## TG 14:0_36:4

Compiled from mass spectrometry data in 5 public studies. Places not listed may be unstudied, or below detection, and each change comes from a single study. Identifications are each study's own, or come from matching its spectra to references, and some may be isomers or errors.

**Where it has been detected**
- 786-O xenograft tumor (Homo sapiens with Mus musculus) [1 study]
- blood serum (Homo sapiens) [1 study]
- blood plasma (Homo sapiens) [1 study]
- breast cancer cell lines (Homo sapiens) [1 study]
- EO771 cells (Mus musculus) [1 study]

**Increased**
- 6-month convalescence vs acute COVID-19 — EDTA blood plasma of adults — 1.7x (n=117)
- palmitoleic acid (5 µM, 2 days) vs DMSO — mouse EO771 breast cancer cells — 5.5x (n=3)